# PE 40:5

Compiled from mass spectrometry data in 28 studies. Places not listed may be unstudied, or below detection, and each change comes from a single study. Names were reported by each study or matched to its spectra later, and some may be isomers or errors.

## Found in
- liver (Mus musculus)	3 studies
- heart (Mus musculus)	3 studies
- blood plasma (Homo sapiens)	2 studies
- adult (Caenorhabditis elegans)	1 study
- blood plasma (Gadus morhua)	1 study
- foreskin fibroblasts (Homo sapiens)	1 study
- iPSC-derived neural cells (Homo sapiens)	1 study
- skeletal muscle (Homo sapiens)	1 study
- heart left ventricle (Homo sapiens)	1 study
- neuroblastoma PDX-derived organoid cells (Homo sapiens)	1 study
- blood serum (Homo sapiens)	1 study
- breast milk (Homo sapiens)	1 study
- esophageal squamous cell carcinoma cells (Homo sapiens)	1 study
- brain organoids (Homo sapiens)	1 study
- gastrocnemius muscle (Mus musculus)	1 study
- C2C12 cells (Mus musculus)	1 study
- hepatocytes (Mus musculus)	1 study
- brown adipose tissue (Mus musculus)	1 study
- cerebral cortex (Mus musculus)	1 study
- ovary (Mytilus edulis)	1 study
- testis (Mytilus edulis)	1 study
- blood serum (Sus scrofa)	1 study

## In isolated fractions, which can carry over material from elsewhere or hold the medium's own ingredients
- liver, microsomes (Gadus morhua)	1 study
- BV-2 cells, culture medium (Mus musculus)	1 study

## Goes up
- lymphatic endothelial cell ablation (Lyve1-DTA) vs Lyve1-tdTomato control, both after tooth extraction — upper jaw bone around the first molar extraction site of 10-week-old mice — 2× (n=6)

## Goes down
- brown adipocyte-like differentiation (96 h) vs undifferentiated, wild type — mouse C2C12 cells — 1.7× (n=3)

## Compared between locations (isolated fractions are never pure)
- ovary vs testis — Mytilus edulis — 5.3× lower (n=43)